# PC 40:8

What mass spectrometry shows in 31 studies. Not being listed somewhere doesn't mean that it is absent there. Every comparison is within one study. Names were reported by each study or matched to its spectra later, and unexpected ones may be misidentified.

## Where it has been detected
blood plasma (Homo sapiens); 6 studies
blood serum (Homo sapiens); 3 studies
liver (Mus musculus); 3 studies
heart (Mus musculus); 3 studies
liver (Eleutheronema tetradactylum); 2 studies
young adult (Caenorhabditis elegans); 1 study
liver (Canis lupus familiaris); 1 study
blood plasma (Gadus morhua); 1 study
peripheral blood mononuclear cells (Homo sapiens); 1 study
neuroblastoma PDX-derived organoid cells (Homo sapiens); 1 study
breast milk (Homo sapiens); 1 study
colon (Macaca fascicularis); 1 study
gastrocnemius muscle (Mus musculus); 1 study
blood serum (Mus musculus); 1 study
ovary (Mytilus edulis); 1 study
testis (Mytilus edulis); 1 study
intestine (Seriola dumerili); 1 study
oocytes (Sus scrofa); 1 study
ocean water column (microbial community); 1 study

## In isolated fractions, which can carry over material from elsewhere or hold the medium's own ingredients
liver, microsomes (Gadus morhua); 1 study
hepatocytes, lipid droplets (Mus musculus); 1 study

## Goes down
liver of female mice fed a high-fat, high-fructose, cholesterol-rich diet | hepatocyte PGC-1α4 overexpression vs Alb-Cre control, females on MASLD diet | 1.7× (n=10)
right hepatic lobe of mice | low-dose etomidate vs control | 1.7× (n=5)